# Metabolites in procyclic Trypanosoma brucei after two days of RBP6 overexpression versus uninduced cells

RBP6 is an RNA-binding protein. Overexpressing it in procyclic (insect midgut) forms of Trypanosoma brucei drives them in vitro through the developmental steps that end in infective metacyclic forms, mimicking what happens in the tsetse fly. Here the cells carried a tetracycline-inducible RBP6 construct and were grown without glucose, with N-acetylglucosamine added to block uptake of residual glucose, so they rely on mitochondrial catabolism of amino acids such as proline. Whole-cell extracts taken two days after tetracycline induction were compared with uninduced cells, using a panel of metabolites identified by HILIC LC-MS.

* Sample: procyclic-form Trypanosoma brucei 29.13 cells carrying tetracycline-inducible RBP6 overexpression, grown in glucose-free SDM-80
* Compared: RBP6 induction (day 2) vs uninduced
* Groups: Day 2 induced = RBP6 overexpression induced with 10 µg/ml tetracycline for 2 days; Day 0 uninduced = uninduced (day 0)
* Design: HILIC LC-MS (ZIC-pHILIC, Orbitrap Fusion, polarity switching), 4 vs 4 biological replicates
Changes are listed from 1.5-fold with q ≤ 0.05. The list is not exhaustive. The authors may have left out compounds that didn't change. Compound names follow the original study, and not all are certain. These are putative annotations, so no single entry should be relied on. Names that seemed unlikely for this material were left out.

Of 33 compounds compared, 3 were higher and none lower in “Day 2 induced” than in “Day 0 uninduced”.

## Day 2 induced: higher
* Tryptophan	4.9-fold, q=0.002
* Thiamine monophosphate	2.9-fold, q=0.0008
* Thiamine pyrophosphate	2.3-fold, q=0.001

Tryptophan rose most, and thiamine monophosphate and thiamine diphosphate also increased. Thiamine diphosphate is the cofactor of mitochondrial 2-oxo acid dehydrogenases such as pyruvate dehydrogenase and 2-oxoglutarate dehydrogenase. The induced cells had also spent two more days in culture with tetracycline, and the panel covers only a few dozen metabolites.